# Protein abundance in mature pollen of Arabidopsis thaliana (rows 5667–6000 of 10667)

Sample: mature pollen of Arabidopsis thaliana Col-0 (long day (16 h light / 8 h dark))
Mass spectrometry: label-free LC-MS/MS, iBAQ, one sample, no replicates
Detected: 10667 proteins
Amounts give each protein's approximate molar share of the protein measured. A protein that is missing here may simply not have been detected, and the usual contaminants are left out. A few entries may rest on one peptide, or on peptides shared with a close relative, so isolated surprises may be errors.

rank	gene	description	amount (ppm)
5667	At1g80200	Transmembrane protein	4.4
5668	At3g12030	Calcium load-activated calcium channel	4.4
5669	NUP205	Nuclear pore complex protein NUP205	4.4
5670	At4g39860	DUF4057 domain-containing protein	4.3
5671	CLPT1	ATP-dependent Clp protease ATP-binding subunit CLPT1, chloroplastic	4.3
5672	BGAL10	Beta-galactosidase 10	4.3
5673	At5g27330	(thale cress) hypothetical protein	4.3
5674	CCZ1B	Vacuolar fusion protein CCZ1 homolog B	4.3
5675	PEX5	Peroxisome biogenesis protein 5	4.3
5676	At5g04347	S-protein homolog	4.3
5677	KIN14H	Kinesin-like protein KIN-14H	4.3
5678	AAPT1	Choline/ethanolaminephosphotransferase 1	4.3
5679	At1g70160	Uncharacterized protein At1g70160	4.3
5680	At5g55550	(thale cress) hypothetical protein	4.3
5681	APS3	ATP-sulfurylase 3, chloroplastic	4.3
5682	TBL13	Protein trichome birefringence-like 13	4.3
5683	DABB1	Stress-response A/B barrel domain-containing protein DABB1	4.3
5684	GRDP1	Glycine-rich domain-containing protein 1	4.3
5685	TON1A	Protein TONNEAU 1a	4.3
5686	At4g10100	Molybdopterin synthase sulfur carrier subunit	4.3
5687	AT1G18680		4.3
5688	ABCA2	ABC transporter A family member 2	4.3
5689	PP2C5	Probable protein phosphatase 2C 30	4.3
5690	NF-YB11	DNA polymerase II subunit B4	4.3
5691	ATR3	NADPH-dependent diflavin oxidoreductase 1	4.3
5692	SAC3A	SAC3 family protein A	4.3
5693	PRA1A1	PRA1 family protein A1	4.3
5694	LCD	L-cysteine desulfhydrase	4.3
5695	ENT1	Equilibrative nucleotide transporter 1	4.3
5696	At2g16790	Gluconokinase	4.3
5697	AT5G11720		4.3
5698	At1g05960	ARM repeat superfamily protein	4.3
5699	At4g22360	SWIB complex BAF60b domain-containing protein	4.3
5700	At5g16030	Mental retardation GTPase activating protein	4.3
5701	CPL3	RNA polymerase II C-terminal domain phosphatase-like 3	4.3
5702	At1g80030	AT1G80030 protein	4.3
5703	RBL20	Rhomboid-like protein 20	4.3
5704	At3g25210	Pentatricopeptide repeat-containing protein At3g25210, mitochondrial	4.3
5705	At4g12090	Protein cornichon homolog 5	4.3
5706	PHL3	Protein PHR1-LIKE 3	4.3
5707	HDT1	Histone deacetylase HDT1	4.3
5708	NSRA	Nuclear speckle RNA-binding protein A	4.3
5709	At4g38062	Uncharacterized protein At4g38062	4.3
5710	CDC73	Protein CDC73 homolog	4.3
5711	At1g08170	Histone H2B.2	4.2
5712	At3g29130	KxDL motif protein	4.2
5713	ESP1		4.2
5714	COP1	E3 ubiquitin-protein ligase COP1	4.2
5715	PCMP-E54	Pentatricopeptide repeat-containing protein At1g26900, mitochondrial	4.2
5716	AL3	PHD finger protein ALFIN-LIKE 3	4.2
5717	At1g75760	ER lumen protein retaining receptor family protein	4.2
5718	RS2Z33	Serine/arginine-rich splicing factor RS2Z33	4.2
5719	LSF2	Phosphoglucan phosphatase LSF2, chloroplastic	4.2
5720	CPSF73-I	Cleavage and polyadenylation specificity factor subunit 3-I	4.2
5721	HGL1		4.2
5722	At5g01260	Carbohydrate-binding-like fold	4.2
5723	BHLH140	Transcription factor bHLH140	4.2
5724	RTH	Protein RTE1-HOMOLOG	4.2
5725	EZA1	Histone-lysine N-methyltransferase EZA1	4.2
5726	AGD14	Probable ADP-ribosylation factor GTPase-activating protein AGD14	4.2
5727	MON1	Vacuolar fusion protein MON1 homolog	4.2
5728	At2g30170	Probable protein phosphatase 2C 26	4.2
5729	NPR2	Regulatory protein NPR2	4.2
5730	At5g12120	(thale cress) hypothetical protein	4.2
5731	At3g27350	Transcriptional regulator ATRX-like protein	4.2
5732	TPS24	Beta-myrcene/(E)-beta-ocimene synthase 2, chloroplastic	4.2
5733	At1g14310	F14L17.7 protein	4.2
5734	At4g22485	Bifunctional inhibitor/lipid-transfer protein/seed storage 2S albumin superfamily protein	4.2
5735	At5g23130	(thale cress) hypothetical protein	4.2
5736	RLK		4.2
5737	PIRL8	Plant intracellular Ras-group-related LRR protein 8	4.2
5738	HCF107	Protein high chlorophyll fluorescent 107	4.2
5739	At1g48950	Uncharacterized protein	4.2
5740	ACP3	Acyl carrier protein 3, chloroplastic	4.2
5741	PGL1	Probable 6-phosphogluconolactonase 1	4.2
5742	At1g48200	At1g48200	4.2
5743	ABCB20	ABC transporter B family member 20	4.2
5744	CTN	Splicing factor Cactin	4.2
5745	PATL4	Patellin-4	4.2
5746	IPGA1	Protein INCREASED PETAL GROWTH ANISOTROPY 1	4.2
5747	POLD2	DNA polymerase delta small subunit	4.2
5748	At2g27680	At2g27680/F15K20.22	4.2
5749	At2g14680	Uncharacterized protein At2g14680	4.2
5750	PNP2	Polyribonucleotide nucleotidyltransferase 2, mitochondrial	4.1
5751	ACR2	ACT domain-containing protein ACR2	4.1
5752	ACA10	Calcium-transporting ATPase 10, plasma membrane-type	4.1
5753	ATG18C	Autophagy-related protein 18c	4.1
5754	At1g04420	Aldo/keto reducatase family protein	4.1
5755	At1g04800	At1g04800	4.1
5756	At4g16765	2-oxoglutarate (2OG) and Fe(II)-dependent oxygenase superfamily protein	4.1
5757	At1g76760	Thioredoxin Y1, chloroplastic	4.1
5758	SCPL31	Serine carboxypeptidase-like 31	4.1
5759	At1g53400	AT1G53400 protein	4.1
5760	DEGP8	Protease Do-like 8, chloroplastic	4.1
5761	BCHB	BEACH domain-containing protein B	4.1
5762	At3g49790	(thale cress) hypothetical protein	4.1
5763	TAR4	Tryptophan aminotransferase-related protein 4	4.1
5764	CPK1	Calcium-dependent protein kinase 1	4.1
5765	At1g03760	Prefoldin chaperone subunit family protein	4.1
5766	TCX4	Protein tesmin/TSO1-like CXC 4	4.1
5767	RD19B	Probable cysteine protease RD19B	4.1
5768	At5g25950	AslB, putative (DUF239)	4.1
5769	IRE1B	Serine/threonine-protein kinase/endoribonuclease IRE1b	4.1
5770	PMP22	Peroxisomal membrane protein PMP22	4.1
5771	TOP6B	DNA topoisomerase 6 subunit B	4.1
5772	At2g40860/At2g40870	Protein kinase and PP2C-like domain-containing protein	4.1
5773	CYCH1-1	Cyclin-H1-1	4.1
5774	YSL2	Metal-nicotianamine transporter YSL2	4.1
5775	AT5G17900		4.1
5776	At1g24095	T23E23.25	4.1
5777	BCA6	Beta carbonic anhydrase 6, mitochondrial	4.1
5778	PDF1B	Peptide deformylase 1B, chloroplastic/mitochondrial	4.1
5779	THO6	THO complex subunit 6	4.1
5780	GDPD3	Glycerophosphodiester phosphodiesterase GDPD3	4.1
5781	FAX6	Protein FATTY ACID EXPORT 6	4.1
5782	SYP52	Syntaxin-52	4.1
5783	At5g54550	KIB1-4 beta-propeller domain-containing protein	4.1
5784	HSFA1B	Heat stress transcription factor A-1b	4
5785	ATG8I	Autophagy-related protein 8i	4
5786	At3g25580	Thioredoxin domain-containing protein	4
5787	S-RBP11	Small RNA-binding protein 11, chloroplastic	4
5788	ULP2A	Probable ubiquitin-like-specific protease 2A	4
5789	JJJ1	DNAJ protein JJJ1 homolog	4
5790	KIN7G	Kinesin-like protein KIN-7G	4
5791	At3g59800	Uncharacterized protein At3g59800	4
5792	ML1	Protein MEI2-like 1	4
5793	At1g05205	Hexokinase-1 protein	4
5794	At5g14980	Serine aminopeptidase S33 domain-containing protein	4
5795	At3g11620	Alpha/beta-Hydrolases superfamily protein	4
5796	SPH11	S-protein homolog 11	4
5797	At3g03610	(thale cress) hypothetical protein	4
5798	EXPA9	Expansin-A9	4
5799	At1g05430	Uncharacterized protein At1g05430	4
5800	LOG8	Cytokinin riboside 5'-monophosphate phosphoribohydrolase LOG8	4
5801	TRM11		4
5802	AT5G44250		4
5803	TOL1	TOM1-like protein 1	4
5804	CSI3	Protein CELLULOSE SYNTHASE INTERACTIVE 3	4
5805	AT2G17930		4
5806	At2g40090	Putative ABC1 protein At2g40090	4
5807	At4g28990	(thale cress) hypothetical protein	4
5808	PRP40A	Pre-mRNA-processing protein 40A	4
5809	At3g46100	Histidine--tRNA ligase, chloroplastic/mitochondrial	4
5810	PFK6	ATP-dependent 6-phosphofructokinase 6	4
5811	At3g58470	Protein-lysine N-methyltransferase At3g58470	4
5812	At3g15160	AP-5 complex subunit zeta-1	4
5813	PMEI6	Pectinesterase inhibitor 6	4
5814	RH42	DEAD-box ATP-dependent RNA helicase 42	4
5815	At1g60730	Probable aldo-keto reductase 5	4
5816	RAP2-12	Ethylene-responsive transcription factor RAP2-12	4
5817	LCAT4	Lecithin-cholesterol acyltransferase-like 4	4
5818	CKB3	Casein kinase II subunit beta-3	4
5819	AT4G15820		4
5820	WIP2	WPP domain-interacting protein 2	4
5821	At3g01520	Universal stress protein A-like protein	3.9
5822	At5g49580	J domain-containing protein	3.9
5823	CPSF160	Cleavage and polyadenylation specificity factor subunit 1	3.9
5824	AT3G02030		3.9
5825	At1g04990	Zinc finger CCCH domain-containing protein 3	3.9
5826	At2g20330	At2g20330/F11A3.12	3.9
5827	At2g29020	At2g29020/T9I4.10	3.9
5828	MO2	Monooxygenase 2	3.9
5829	NAS4	Probable nicotianamine synthase 4	3.9
5830	NPR5	Regulatory protein NPR5	3.9
5831	At3g01270	Probable pectate lyase 7	3.9
5832	At2g32380	At2g32380	3.9
5833	SCI1	Style cell-cycle inhibitor 1	3.9
5834	OFUT14	O-fucosyltransferase 14	3.9
5835	AT5G50340		3.9
5836	At2g25320	TRAF-like family protein	3.9
5837	RS31	Serine/arginine-rich splicing factor RS31	3.9
5838	At5g64250	Uncharacterized protein	3.9
5839	SH3P3	SH3 domain-containing protein 3	3.9
5840	LCKB2	Sphingoid long-chain bases kinase 2, mitochondrial	3.9
5841	ICMEL2	Probable isoprenylcysteine alpha-carbonyl methylesterase ICMEL2	3.9
5842	At5g55860	WEB family protein At5g55860	3.9
5843	TOC33	Translocase of chloroplast 33, chloroplastic	3.9
5844	HIPP33	Heavy metal-associated isoprenylated plant protein 33	3.9
5845	At4g27680	26S proteasome regulatory particle chain RPT6-like protein	3.9
5846	RST1	Protein RST1	3.9
5847	MCM3	DNA replication licensing factor MCM3	3.9
5848	At3g09210	(thale cress) hypothetical protein	3.9
5849	SUD1	Probable E3 ubiquitin ligase SUD1	3.9
5850	NUP35	Nuclear pore complex protein NUP35	3.9
5851	SYP21	Syntaxin-21	3.9
5852	CHX3	Cation/H(+) antiporter 3	3.9
5853	At1g73650	Steroid 5-alpha reductase C-terminal domain-containing protein	3.9
5854	At3g61180	RING-type E3 ubiquitin transferase	3.9
5855	At4g39010	Endoglucanase 24	3.9
5856	POD1	Protein POLLEN DEFECTIVE IN GUIDANCE 1	3.9
5857	DMP3	Protein DMP3	3.8
5858	AAAS	Aladin	3.8
5859	At5g13390	NEF1	3.8
5860	At4g08360	KOW domain-containing protein	3.8
5861	EMB2761	Threonine--tRNA ligase, chloroplastic/mitochondrial 2	3.8
5862	CAX3	Vacuolar cation/proton exchanger 3	3.8
5863	OEP64	Outer envelope protein 64, chloroplastic	3.8
5864	ALDH3I1	Aldehyde dehydrogenase family 3 member I1, chloroplastic	3.8
5865	CSLA9	Glucomannan 4-beta-mannosyltransferase 9	3.8
5866	7SL2	Ubiquitin domain-containing protein 7SL RNA2	3.8
5867	CRK34	Cysteine-rich receptor-like protein kinase 34	3.8
5868	LRK10L-2.7	LEAF RUST 10 DISEASE-RESISTANCE LOCUS RECEPTOR-LIKE PROTEIN KINASE-like 2.7	3.8
5869	PUB25	U-box domain-containing protein 25	3.8
5870	At2g03850	At2g03850	3.8
5871	COPT2	Copper transporter 2	3.8
5872	OVA3	Glutamate--tRNA ligase, chloroplastic/mitochondrial	3.8
5873	RPL35C	Large ribosomal subunit protein uL29x	3.8
5874	At1g17820	At1g17820	3.8
5875	At3g26670	Probable magnesium transporter NIPA8	3.8
5876	At3g59090	THH1/TOM1/TOM3 domain-containing protein	3.8
5877	At5g41390	PLAC8 family protein	3.8
5878	At4g12940	At4g12940	3.8
5879	At2g32040	Folate-biopterin transporter 1, chloroplastic	3.8
5880	SKIP16	F-box protein SKIP16	3.8
5881	MORF5	Multiple organellar RNA editing factor 5, chloroplastic/mitochondrial	3.8
5882	At1g12930	Exportin-1/Importin-beta-like domain-containing protein	3.8
5883	NUP54	Nuclear pore complex protein NUP54	3.8
5884	RPI2	Probable ribose-5-phosphate isomerase 2	3.8
5885	At2g16250	Probable LRR receptor-like serine/threonine-protein kinase At2g16250	3.8
5886	MFL1	Protein MITOFERRINLIKE 1, chloroplastic	3.8
5887	UBP21	Ubiquitin carboxyl-terminal hydrolase 21	3.8
5888	At3g27220	Kelch repeat-containing protein At3g27220	3.8
5889	URGT1	UDP-rhamnose/UDP-galactose transporter 1	3.7
5890	RWA4	Protein REDUCED WALL ACETYLATION 4	3.7
5891	At3g19810	Large ribosomal RNA subunit accumulation protein YCED homolog 1, chloroplastic	3.7
5892	At1g19860	Zinc finger CCCH domain-containing protein 6	3.7
5893	KPHMT1	3-methyl-2-oxobutanoate hydroxymethyltransferase 1, mitochondrial	3.7
5894	CKL4	Casein kinase 1-like protein 4	3.7
5895	PAT1H1	Protein PAT1 homolog 1	3.7
5896	RFC3	Replication factor C subunit 3	3.7
5897	ADT1	Arogenate dehydratase/prephenate dehydratase 1, chloroplastic	3.7
5898	CDA8	Cytidine deaminase 8	3.7
5899	CBL10	Calcineurin B-like protein 10	3.7
5900	VIP1	Transcription factor VIP1	3.7
5901	MAP3KE2	MAP3K epsilon protein kinase 2	3.7
5902	MSRB1	Peptide methionine sulfoxide reductase B1, chloroplastic	3.7
5903	At1g23350	Pectinesterase inhibitor domain-containing protein	3.7
5904	GTE6	Transcription factor GTE6	3.7
5905	At3g07460	Transmembrane protein	3.7
5906	CCME	Cytochrome c-type biogenesis protein CcmE homolog, mitochondrial	3.7
5907	At4g36945	PI-PLC X domain-containing protein At5g67130	3.7
5908	MLO8	MLO-like protein 8	3.7
5909	AAE20	Benzoate--CoA ligase, peroxisomal	3.7
5910	SMG7	Nonsense-mediated mRNA decay factor SMG7	3.7
5911	STP12	Sugar transport protein 12	3.7
5912	MCM5	DNA replication licensing factor MCM5	3.7
5913	UGT73B5	UDP-glycosyltransferase 73B5	3.7
5914	At1g01400	F6F3.20 protein	3.7
5915	RECA	DNA repair protein recA homolog 1, chloroplastic	3.7
5916	PCMP-E41	Putative pentatricopeptide repeat-containing protein At5g59200, chloroplastic	3.7
5917	At2g42990	GDSL esterase/lipase At2g42990	3.7
5918	At2g44010	(thale cress) hypothetical protein	3.7
5919	At5g27760	(thale cress) hypothetical protein	3.7
5920	At3g27325	GPI inositol-deacylase	3.7
5921	DJ1D	Protein DJ-1 homolog D	3.7
5922	MED28	Mediator of RNA polymerase II transcription subunit 28	3.7
5923	CIPK10	CBL-interacting serine/threonine-protein kinase 10	3.7
5924	At2g44510	Protein BCCIP homolog	3.7
5925	CM2	Chorismate mutase 2	3.7
5926	SHM5	Serine hydroxymethyltransferase 5	3.7
5927	ASK4	SKP1-like protein 4	3.7
5928	At1g19530	DNA polymerase epsilon catalytic subunit A	3.7
5929	At5g42010	Transducin/WD40 repeat-like superfamily protein	3.7
5930	At5g14720	Uncharacterized protein At5g14720	3.7
5931	ELF9		3.7
5932	UGT76E7	UDP-glycosyltransferase 76E7	3.7
5933	AAO3	Abscisic-aldehyde oxidase	3.7
5934	At4g20930	Probable 3-hydroxyisobutyrate dehydrogenase, mitochondrial	3.7
5935	PRK4	Pollen receptor-like kinase 4	3.7
5936	MAK3	N-alpha-acetyltransferase MAK3	3.7
5937	AUG6	AUGMIN subunit 6	3.7
5938	PYRR	Riboflavin biosynthesis protein PYRR, chloroplastic	3.7
5939	AT1G36390		3.7
5940	At1g76870	(thale cress) hypothetical protein	3.6
5941	At3g08840	D-alanine-D-alanine ligase family	3.6
5942	KEA5	K(+) efflux antiporter 5	3.6
5943	ALB3L3	ALBINO3-like protein 3, mitochondrial	3.6
5944	SAE1A	SUMO-activating enzyme subunit 1A	3.6
5945	NADK2	NAD kinase 2, chloroplastic	3.6
5946	CPK29	Calcium-dependent protein kinase 29	3.6
5947	SMU2	Suppressor of mec-8 and unc-52 protein homolog 2	3.6
5948	At1g77730	Pleckstrin homology (PH) domain superfamily protein	3.6
5949	At5g11700	Uncharacterized protein At5g11700	3.6
5950	At3g03160	Endoplasmic reticulum transmembrane protein	3.6
5951	At1g54920	Uncharacterized protein At1g54920	3.6
5952	At3g24180	Non-lysosomal glucosylceramidase	3.6
5953	At3g18295	(thale cress) hypothetical protein	3.6
5954	FAB1A	1-phosphatidylinositol-3-phosphate 5-kinase FAB1A	3.6
5955	AIPP3	ASI1-immunoprecipitated protein 3	3.6
5956	AT5G46930		3.6
5957	At1g19400	Uncharacterized protein At1g19400	3.6
5958	LBD10	LOB domain-containing protein 10	3.6
5959	ALA9	Putative phospholipid-transporting ATPase 9	3.6
5960	NPC3	Non-specific phospholipase C3	3.6
5961	FH7	Formin-like protein 7	3.6
5962	At1g69430	Son of sevenless protein	3.6
5963	At5g02130	Tetratricopeptide repeat (TPR)-like superfamily protein	3.6
5964	PAT14	Probable protein S-acyltransferase 14	3.6
5965	At3g21540	Putative WD-repeat protein	3.6
5966	DHS	Deoxyhypusine synthase	3.6
5967	PSS1	CDP-diacylglycerol--serine O-phosphatidyltransferase 1	3.6
5968	At5g59460	Scarecrow-like transcription factor 11 (SCL11)	3.6
5969	At4g35335	CMP-sialic acid transporter 4	3.6
5970	At2g10950	BSD domain-containing protein	3.6
5971	At5g04070	At5g04070	3.6
5972	At3g55160	(thale cress) hypothetical protein	3.6
5973	GEBPL	GLABROUS1 enhancer-binding protein-like	3.6
5974	NUP43	Nuclear pore complex protein NUP43	3.6
5975	At1g55880	cysteine synthase	3.6
5976	At2g19710	Uncharacterized protein At2g19710	3.6
5977	At1g74640	Alpha/beta-Hydrolases superfamily protein	3.6
5978	At3g26950	Transmembrane protein	3.6
5979	At5g50830	Nuclear polyadenylated RNA-binding protein	3.6
5980	At5g11010	Polynucleotide 5'-hydroxyl-kinase NOL9	3.6
5981	At4g29670	Thioredoxin-like 2-2, chloroplastic	3.6
5982	At1g62730	At1g62730	3.6
5983	At4g24100	Protein kinase domain-containing protein	3.6
5984	ATJ8	Chaperone protein dnaJ 8, chloroplastic	3.6
5985	SMO2-1	Methylsterol monooxygenase 2-1	3.6
5986	BZIP68	bZIP transcription factor 68	3.6
5987	JAL46	Jacalin-related lectin 46	3.6
5988	SAC3B	SAC3 family protein B	3.6
5989	At1g73170	P-loop containing nucleoside triphosphate hydrolases superfamily protein	3.6
5990	AT3G48770		3.6
5991	SBH1	Sphinganine C4-monooxygenase 1	3.6
5992	RABA1A	Ras-related protein RABA1a	3.6
5993	AT3G49490		3.6
5994	At5g15270	RNA-binding KH domain-containing protein	3.5
5995	CESA2	Cellulose synthase A catalytic subunit 2 [UDP-forming]	3.5
5996	HAM1	Histone acetyltransferase of the MYST family 1	3.5
5997	RBL19	Rhomboid-like protein 19	3.5
5998	CAMTA5	Calmodulin-binding transcription activator 5	3.5
5999	AT5G05060		3.5
6000	At2g35090	Uncharacterized protein At2g35090	3.5